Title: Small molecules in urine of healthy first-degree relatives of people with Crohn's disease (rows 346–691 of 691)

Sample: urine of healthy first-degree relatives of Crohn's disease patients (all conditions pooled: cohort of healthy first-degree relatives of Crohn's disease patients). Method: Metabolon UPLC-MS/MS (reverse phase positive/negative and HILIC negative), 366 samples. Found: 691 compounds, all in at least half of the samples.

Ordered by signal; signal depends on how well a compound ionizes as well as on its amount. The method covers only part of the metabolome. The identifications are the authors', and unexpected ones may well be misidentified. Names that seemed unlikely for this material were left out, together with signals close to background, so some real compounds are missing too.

346. Fumaric acid
347. 2-Hydroxyglutaric acid | found in 364 of 366
348. Dopamine 3-O-sulfate
349. N-Methyltaurine | found in 347 of 366
350. 2-Methylbutyrylglycine
351. 4-Methylhexanoylglutamine
352. 1-Methylguanosine
353. Indoleacetylcarnitine (tentative) | found in 358 of 366
354. Guanidinosuccinic acid
355. 4-Ethylphenyl sulfate
356. 3-Methylcytidine | found in 365 of 366
357. Allothreonine | found in 361 of 366
358. Homovanillic acid sulfate | found in 360 of 366
359. Thiamine | found in 354 of 366
360. 3-Hydroxyphenylacetylglutamine | found in 361 of 366
361. N6-Carbamoylthreonyladenosine | found in 363 of 366
362. 4-Methylguaiacol sulfate
363. Benzoylcarnitine (tentative)
364. Hexanoylglycine
365. Anserine | found in 356 of 366
366. Cystathionine | found in 330 of 366
367. N-Acetyl-beta-alanine
368. Dehydroascorbic acid | found in 313 of 366
369. N-Acetylglucosaminitol
370. Aspartic acid
371. Pyruvic acid | found in 348 of 366
372. 1-Methyladenine | found in 347 of 366
373. Dehydroepiandrosterone sulfate | found in 363 of 366
374. Phenyl glucuronide | found in 353 of 366
375. 5-Hydroxyindoleacetic acid
376. Thymol sulfate
377. N-Acetylhistamine | found in 365 of 366
378. Nonenedioic acid (tentative)
379. N2,N6-Diacetyllysine
380. Indolelactic acid
381. Nicotinamide | found in 355 of 366
382. 3'-Sialyllactose | found in 361 of 366
383. Isovalerylglutamine
384. 3,7-Dimethyluric acid | found in 360 of 366
385. 5-Hydroxymethyl-2-furoylcarnitine (tentative) | found in 361 of 366
386. Cysteinylglycine disulfide (tentative)
387. 1-Methylhypoxanthine
388. 2-Methylguanosine | found in 364 of 366
389. 11-Ketoetiocholanolone glucuronide | found in 365 of 366
390. 6-Oxopiperidine-2-carboxylic acid | found in 350 of 366
391. 3-Hydroxybutyric acid | found in 352 of 366
392. Galactosylglycerol
393. 4-Acetylphenol sulfate | found in 365 of 366
394. Salicylic acid | found in 365 of 366
395. CAR 12:1
396. Phenylacetylalanine
397. 3-Hydroxyindolin-2-one sulfate | found in 362 of 366
398. 1,5-Anhydroglucitol | found in 360 of 366
399. Pregnanediol 3-O-glucuronide
400. 3-Hydroxysuberic acid
401. 1,3,7-Trimethyluric acid | found in 329 of 366
402. 2-Furoylcarnitine
403. 1-Carboxyethylisoleucine | found in 365 of 366
404. Glycocholenic acid sulfate (tentative)
405. Acisoga
406. Phenylacetylhistidine
407. Glucaric acid | found in 315 of 366
408. Oxindole | found in 360 of 366
409. Pyridoxal | found in 361 of 366
410. Xanthurenic acid
411. Pipecolic acid | found in 337 of 366
412. 4-Octenedioic acid
413. 4-Hydroxymandelic acid | found in 355 of 366
414. 3-Methylcrotonylglycine | found in 324 of 366
415. Mevalonic acid | found in 365 of 366
416. 3-Methoxytyrosine | found in 363 of 366
417. 3-Hydroxyphenylacetylcarnitine | found in 354 of 366
418. 21-Hydroxypregnenolone disulfate
419. N-Acetylleucine
420. 1-Carboxyethylleucine | found in 360 of 366
421. N1,N12-Diacetylspermine
422. N-Formylanthranilic acid
423. 3-Methyl-2-oxovaleric acid | found in 357 of 366
424. CAR 8:0 | found in 351 of 366
425. Homocitrulline
426. 3,5-Dihydroxyphenylpropionic acid | found in 361 of 366
427. Cyclo(Pro-Hyp) (tentative) | found in 329 of 366
428. gamma-Glu-Gly | found in 353 of 366
429. 2-Oxoadipic acid | found in 338 of 366
430. Sulfolithocholylglycine (tentative) | found in 365 of 366
431. Sumiki's acid | found in 359 of 366
432. cAMP
433. beta-Guanidinopropionic acid | found in 302 of 366
434. 4-Hydroxyglutamic acid | found in 343 of 366
435. Umbelliferone sulfate | found in 364 of 366
436. Vanillic acid glucuronide | found in 365 of 366
437. Succinylglutamine | found in 361 of 366
438. m-Tyramine
439. 3-Hydroxyhexanoic acid | found in 346 of 366
440. alpha-CEHC sulfate
441. 3-Acetylphenol sulfate
442. Indoxyl glucuronide
443. Tryptamine | found in 365 of 366
444. Dopamine | found in 348 of 366
445. 17alpha-Hydroxypregnanolone glucuronide | found in 346 of 366
446. 4-Vinylguaiacol glucuronide | found in 363 of 366
447. 2-Butenoylglycine | found in 365 of 366
448. N-Acetyl-S-(3-hydroxypropyl)cysteine
449. Oxindole-3-acetic acid | found in 355 of 366
450. N-Acetyltyrosine
451. Tartaric acid | found in 319 of 366
452. N-Acetylphenylalanine
453. 4-Vinylguaiacol sulfate | found in 362 of 366
454. Succinyladenosine | found in 362 of 366
455. Phenylacetylaspartic acid | found in 351 of 366
456. Isocaproylglycine
457. Dopamine 4-sulfate
458. Cys-Gly | found in 356 of 366
459. Xanthosine
460. Phenylacetyltaurine
461. CAR 9:0;DiC | found in 349 of 366
462. Succinimide | found in 365 of 366
463. Adenine | found in 365 of 366
464. Nicotinamide riboside | found in 360 of 366
465. 3-(3-Amino-3-carboxypropyl)uridine (tentative)
466. Glycodeoxycholic acid 3-sulfate | found in 357 of 366
467. 1-Carboxyethylphenylalanine
468. Methylurea | found in 356 of 366
469. Saccharin | found in 344 of 366
470. Glycochenodeoxycholic acid 3-sulfate
471. 4-Hydroxybenzoic acid
472. N-Acetyl-1-methylhistidine (tentative)
473. N-Carbamoylalanine
474. N-Methylglutamic acid | found in 360 of 366
475. Saccharopine | found in 328 of 366
476. gamma-Glu-Phe | found in 362 of 366
477. Vanillactic acid
478. Sarcosine | found in 283 of 366
479. 3-Hydroxykynurenine | found in 356 of 366
480. 3'-Sialyl-N-acetyllactosamine | found in 363 of 366
481. 1-Carboxyethyltyrosine | found in 365 of 366
482. Vanillic acid | found in 350 of 366
483. Dimethylmalonic acid
484. Theophylline | found in 277 of 366
485. 3,4-Dihydroxyphenylacetic acid | found in 354 of 366
486. Glycerophosphoserine (tentative)
487. Dihydroferulic acid sulfate
488. Epiandrosterone sulfate | found in 356 of 366
489. S-(2-Carboxyethyl)mercapturic acid
490. trans-4-Hydroxyproline | found in 354 of 366
491. Ethyl maltol sulfate | found in 364 of 366
492. Cytosine | found in 296 of 366
493. 5-Hydroxyindole glucuronide | found in 365 of 366
494. Methyl 4-hydroxybenzoate sulfate | found in 358 of 366
495. S-Carboxymethylcysteine | found in 334 of 366
496. 4-Allylphenol sulfate | found in 365 of 366
497. gamma-CEHC sulfate
498. Syringol sulfate | found in 364 of 366
499. 3-Hydroxydodecanedioic acid (tentative) | found in 364 of 366
500. 2-Pentenoylglycine | found in 363 of 366
501. Paraxanthine | found in 260 of 366
502. Phe-Gly | found in 365 of 366
503. Allantoic acid | found in 363 of 366
504. Ethyl alpha-glucopyranoside | found in 316 of 366
505. Sebacic acid | found in 343 of 366
506. Homocarnosine | found in 353 of 366
507. N-Formylmethionine | found in 364 of 366
508. 7,8-Dihydroneopterin | found in 272 of 366
509. Glycerophosphoethanolamine
510. 4-Hydroxyphenylpyruvic acid | found in 361 of 366
511. Dihydrouracil | found in 359 of 366
512. 6'-Sialyl-N-acetyllactosamine | found in 328 of 366
513. N-Acetyl-S-allylcysteine | found in 349 of 366
514. gamma-Glu-Leu | found in 332 of 366
515. 3alpha,21-Dihydroxy-5beta-pregnane-11,20-dione 21-glucuronide
516. Levulinic acid | found in 357 of 366
517. gamma-Glu-His | found in 340 of 366
518. FA 10:1 | found in 364 of 366
519. Catechol glucuronide
520. Acetylglycine | found in 329 of 366
521. delta-CEHC glucuronide | found in 351 of 366
522. 3-Hydroxyphenylacetic acid | found in 358 of 366
523. CAR 4:1 | found in 364 of 366
524. Anthranilic acid | found in 332 of 366
525. Riboflavin | found in 365 of 366
526. 2,4,6-Trihydroxybenzoic acid | found in 362 of 366
527. Alliin | found in 330 of 366
528. Dihydroferulic acid | found in 347 of 366
529. o-Cresol sulfate
530. CAR 10:0 | found in 296 of 366
531. N-Acetyl-3-methylhistidine (tentative) | found in 364 of 366
532. Glycerophosphocholine | found in 365 of 366
533. alpha-CEHC glucuronide (tentative)
534. Ketoleucine | found in 338 of 366
535. trans-Aconitic acid | found in 362 of 366
536. Dihydrothymine
537. Homocitric acid | found in 364 of 366
538. Inosine | found in 364 of 366
539. Urobilin | found in 280 of 366
540. 2-Methylcitric acid | found in 357 of 366
541. epsilon-(gamma-Glutamyl)lysine | found in 331 of 366
542. Biopterin | found in 365 of 366
543. 2-Methoxyhydroquinone glucuronide
544. 5-Hydroxyindole sulfate | found in 364 of 366
545. Glycomuricholic acid (tentative) | found in 363 of 366
546. N-Acetyltryptophan
547. 1-Methylhydantoin | found in 306 of 366
548. Taurolithocholic acid 3-sulfate | found in 359 of 366
549. CAR 10:0;OH | found in 356 of 366
550. Taurocholenate sulfate (tentative) | found in 364 of 366
551. N-Acetylcysteine | found in 335 of 366
552. Neopterin | found in 365 of 366
553. Pregnenetriol sulfate (tentative) | found in 293 of 366
554. 3-Methoxytyramine | found in 354 of 366
555. CAR 6:0 | found in 348 of 366
556. m-Coumaric acid sulfate | found in 361 of 366
557. 3-Hydroxyphenylacetic acid sulfate | found in 365 of 366
558. N-Acetylalanine | found in 364 of 366
559. N-Succinylleucine | found in 364 of 366
560. 2-Hydroxyacetaminophen sulfate (tentative) | found in 362 of 366
561. Epiandrosterone glucuronide | found in 354 of 366
562. Serotonin | found in 337 of 366
563. alpha-Tocopherol | found in 316 of 366
564. Cortisol 21-sulfate | found in 355 of 366
565. Argininosuccinic acid | found in 350 of 366
566. 3-Hydroxypyridine glucuronide | found in 279 of 366
567. 3-Methoxytyramine sulfate | found in 358 of 366
568. Phenyllactic acid | found in 348 of 366
569. N-Carbamoylvaline
570. 3,5-Dihydroxybenzoic acid | found in 359 of 366
571. 3-(3-Hydroxyphenyl)propanoic acid | found in 336 of 366
572. Thymine | found in 365 of 366
573. Uridine
574. Isocaproylglutamine
575. Guanine | found in 352 of 366
576. Hexanoyltaurine | found in 364 of 366
577. 3-Indoleglyoxylic acid | found in 345 of 366
578. Nicotinic acid riboside | found in 341 of 366
579. 3-Methyluric acid (tentative) | found in 351 of 366
580. 5alpha-Pregnane-3beta,20alpha-diol disulfate | found in 365 of 366
581. Phenylpropionylglycine | found in 362 of 366
582. Shikimic acid | found in 344 of 366
583. Indole-3-carboxaldehyde | found in 361 of 366
584. 3-Phosphoglyceric acid | found in 341 of 366
585. Dihydrobiopterin | found in 348 of 366
586. 4-Methylhexanoylglycine | found in 363 of 366
587. Chiro-inositol | found in 281 of 366
588. Gentisic acid 5-glucoside | found in 343 of 366
589. SM 34:1;O2 | found in 362 of 366
590. N5-Acetylornithine | found in 365 of 366
591. N-Succinylisoleucine
592. Acetaminophen sulfate | found in 278 of 366
593. N-Acetylmethionine sulfoxide | found in 362 of 366
594. Androstenediol monosulfate | found in 316 of 366
595. 3-Hydroxy-2-oxindole | found in 261 of 366
596. Deoxycholic acid 12-sulfate (tentative) | found in 341 of 366
597. Orcinol sulfate | found in 362 of 366
598. Salicyluric acid glucuronide (tentative) | found in 364 of 366
599. p-Coumaric acid sulfate | found in 360 of 366
600. delta-CEHC | found in 340 of 366
601. m-Tyramine sulfate | found in 359 of 366
602. 3-Methyl-2-oxobutanoic acid | found in 300 of 366
603. 1,2,3-Butanetriol | found in 342 of 366
604. Benzoic acid | found in 227 of 366
605. 3-Ethylcatechol sulfate | found in 330 of 366
606. 2,4-Dimethylphenol sulfate or 2,5-Dimethylphenol sulfate | found in 364 of 366
607. Pyridoxamine | found in 281 of 366
608. Histamine | found in 319 of 366
609. N-Acetylmethionine | found in 358 of 366
610. Cortolone | found in 332 of 366
611. Tetrahydrocortisol sulfate | found in 327 of 366
612. Dihydroorotic acid | found in 346 of 366
613. Glycocholic acid | found in 361 of 366
614. N-Octanoylglutamine | found in 365 of 366
615. Syringic acid | found in 359 of 366
616. Glycochenodeoxycholic acid glucuronide | found in 361 of 366
617. Taurodeoxycholic acid 3-sulfate | found in 339 of 366
618. S-Adenosylhomocysteine | found in 351 of 366
619. 2-Hydroxy-4-(methylthio)butanoic acid | found in 296 of 366
620. 11beta-Hydroxyandrosterone sulfate | found in 346 of 366
621. 4-Acetamidobenzoic acid | found in 242 of 366
622. Naringenin 7-O-glucuronide | found in 309 of 366
623. CMPF | found in 328 of 366
624. Pterin | found in 365 of 366
625. 7-Hydroxyindole sulfate | found in 360 of 366
626. Taurochenodeoxycholic acid 3-sulfate | found in 347 of 366
627. 2'-O-Methyluridine | found in 360 of 366
628. 3-(Methylthio)acetaminophen sulfate (tentative) | found in 206 of 366
629. Feruloylquinic acid | found in 208 of 366
630. Cholic acid | found in 358 of 366
631. 3-Hydroxycinnamic acid | found in 288 of 366
632. Caffeic acid | found in 312 of 366
633. 3-Hydroxyhexanoylcarnitine | found in 244 of 366
634. cGMP | found in 355 of 366
635. 5alpha-Androstane-3beta,17beta-diol disulfate | found in 294 of 366
636. 4-Ethylphenol glucuronide | found in 326 of 366
637. Daidzein 7-O-glucuronide | found in 298 of 366
638. Deoxycholic acid glucuronide | found in 352 of 366
639. CAR 14:1 (tentative) | found in 327 of 366
640. Phenylacetyl-beta-alanine | found in 330 of 366
641. Cortisol 21-glucuronide | found in 343 of 366
642. Glycoursodeoxycholic acid sulfate | found in 253 of 366
643. 6-Bromotryptophan | found in 344 of 366
644. 6'-Sialyllactose | found in 297 of 366
645. 3-Methyluridine | found in 357 of 366
646. gamma-CEHC | found in 334 of 366
647. Heptanoylglutamine | found in 331 of 366
648. Thioproline | found in 364 of 366
649. 3-(N-Acetylcystein-S-yl)acetaminophen | found in 206 of 366
650. Ferulic acid | found in 325 of 366
651. CAR 12:0 | found in 281 of 366
652. Isoeugenol sulfate | found in 317 of 366
653. N6-Methyladenosine | found in 354 of 366
654. Glycocholic acid glucuronide | found in 319 of 366
655. Dehydroepiandrosterone glucuronide | found in 275 of 366
656. 11-Ketoetiocholanolone sulfate | found in 336 of 366
657. gamma-Glu-Tyr | found in 297 of 366
658. Sucralose | found in 199 of 366
659. 1-Methylguanine | found in 332 of 366
660. Propyl 4-hydroxybenzoate sulfate | found in 249 of 366
661. Cytidine | found in 336 of 366
662. Methyl vanillate sulfate | found in 310 of 366
663. Indole-3-carboxylic acid | found in 279 of 366
664. Glycoursodeoxycholic acid | found in 316 of 366
665. Daidzein sulfate | found in 233 of 366
666. 7-Ketodeoxycholic acid | found in 286 of 366
667. Cyclo(Pro-Tyr) | found in 316 of 366
668. Tridecenedioic acid (tentative) | found in 257 of 366
669. Glycohyocholic acid | found in 310 of 366
670. Acetaminophen glucuronide | found in 241 of 366
671. Cortisone 21-sulfate | found in 237 of 366
672. Diglycerol | found in 231 of 366
673. Capryloylglycine | found in 263 of 366
674. Deoxyguanosine | found in 329 of 366
675. 5alpha-Pregnane-diol disulfate | found in 268 of 366
676. Cholic acid glucuronide | found in 234 of 366
677. N-Acetylkynurenine | found in 324 of 366
678. 5alpha-Androstane-3beta,17alpha-diol disulfate | found in 242 of 366
679. Equol glucuronide | found in 268 of 366
680. Guanosine | found in 233 of 366
681. 2-Aminooctanoic acid | found in 296 of 366
682. Nicotinuric acid | found in 228 of 366
683. Ibuprofen glucuronide | found in 200 of 366
684. Isoursodeoxycholic acid sulfate | found in 217 of 366
685. Glycochenodeoxycholic acid | found in 278 of 366
686. 5-Methyluridine | found in 313 of 366
687. Lithocholic acid sulfate | found in 257 of 366
688. Glycodeoxycholic acid | found in 245 of 366
689. Enterolactone | found in 205 of 366
690. Chenodeoxycholic acid sulfate | found in 273 of 366
691. Cortisol | found in 194 of 366